Cycloleucine treatment of porcine Sertoli cells: positive-mode metabolite changes

Cultured pig Sertoli cells were exposed to 40 mM cycloleucine for 36 hours and compared with untreated cells by untargeted reverse-phase LC-MS in positive ion mode. Cycloleucine is a non-metabolizable cyclic amino acid that inhibits methionine adenosyltransferase. This lowers S-adenosylmethionine, the main cellular methyl donor, and is expected to reduce methylation of nucleic acids and histones. In this study m6A and H3K4me3 fell, but H3K9me2 rose. Cycloleucine can also compete with natural amino acids for membrane transporters.

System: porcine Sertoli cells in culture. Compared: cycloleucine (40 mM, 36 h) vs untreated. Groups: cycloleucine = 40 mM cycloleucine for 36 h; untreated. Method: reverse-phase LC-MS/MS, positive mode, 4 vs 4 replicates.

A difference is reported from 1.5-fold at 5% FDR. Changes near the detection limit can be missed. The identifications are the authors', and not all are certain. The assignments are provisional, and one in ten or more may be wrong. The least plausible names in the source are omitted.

Of 37 compounds compared, 2 were higher and 1 lower in “cycloleucine” than in “untreated”.

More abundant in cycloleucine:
{"molecule": "Tryptophan", "factor": "2.1x", "q": 0.03}
{"molecule": "Methionine sulfoxide", "factor": "1.9x", "q": 0.03}

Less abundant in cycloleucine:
{"molecule": "Pantothenic acid", "factor": "5x", "q": 0.03}

Pantothenic acid (vitamin B5) falls, while tryptophan and methionine sulfoxide, an oxidized form of methionine, rise.